N-Acetyl-S-(3-hydroxypropyl)cysteine

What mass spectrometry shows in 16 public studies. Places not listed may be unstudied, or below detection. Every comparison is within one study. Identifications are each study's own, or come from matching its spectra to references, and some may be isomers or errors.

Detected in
  blood serum (Mus musculus)	6 studies
  urine (Homo sapiens)	3 studies
  blood plasma (Mus musculus)	2 studies
  feces (Homo sapiens)	1 study
  prostate (Mus musculus)	1 study
  fetal serum (Mus musculus)	1 study
  cerebral cortex (Mus musculus)	1 study
  brain (Mus musculus)	1 study
  liver (Mus musculus)	1 study
  blood serum (Rattus norvegicus)	1 study

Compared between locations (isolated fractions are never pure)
  brain tissue (cortex, hippocampus and thalamus) of male C57BL/6J mice; ipsilateral vs contralateral hemisphere, 1 day after stroke: 2.5-fold higher (n=7)